Culture supernatant amino acids of coevolved Saccharomyces cerevisiae isolate 5 versus the starting strain

In a coevolution design, a yeast unable to make riboflavin (RIB4 and RIB5 deleted) relied on Lactiplantibacillus plantarum for the vitamin. Mutualistic cross-feeding was expected to favour yeast that releases nutrients useful to the bacterium. Spent medium from an evolved yeast clone and from the parental strain was analysed for amino acids by HILIC LC-MS.

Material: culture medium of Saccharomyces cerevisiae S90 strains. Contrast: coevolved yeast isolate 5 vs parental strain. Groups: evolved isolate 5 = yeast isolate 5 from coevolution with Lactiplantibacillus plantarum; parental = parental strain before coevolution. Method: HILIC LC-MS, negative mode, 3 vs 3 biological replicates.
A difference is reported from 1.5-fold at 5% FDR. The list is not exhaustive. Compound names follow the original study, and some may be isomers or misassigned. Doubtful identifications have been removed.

Of 6 compounds tested, 1 was higher and 1 lower in “evolved isolate 5” than in “parental”.

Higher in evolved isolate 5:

| Metabolite | Fold change | Replicates agreeing |
| --- | --- | --- |
| Glutamic acid | 3.1× | 3/3 |

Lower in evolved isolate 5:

| Molecule | Fold change | Replicates agreeing |
| --- | --- | --- |
| Glutamine | 2.9× | 3/3 |

Compared with the parental strain, this clone leaves more glutamate and less glutamine in its medium. The change recurs across independently isolated coevolved clones.